## 1-Cinnamoylpiperidine

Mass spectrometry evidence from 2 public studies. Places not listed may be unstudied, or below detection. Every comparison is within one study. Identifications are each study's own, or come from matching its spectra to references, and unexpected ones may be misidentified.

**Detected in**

  crown root peel (Piper methysticum) | 1 study
  crown root without peel (Piper methysticum) | 1 study
  crown root (Piper methysticum) | 1 study
  lateral root (Piper methysticum) | 1 study
  leaf (Piper sarmentosum) | 1 study
  root (Piper sarmentosum) | 1 study
  stem (Piper sarmentosum) | 1 study

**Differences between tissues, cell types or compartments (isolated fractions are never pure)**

  unpeeled crown root vs unpeeled stem [Piper methysticum]: quantified only in crown root with peel (n=3)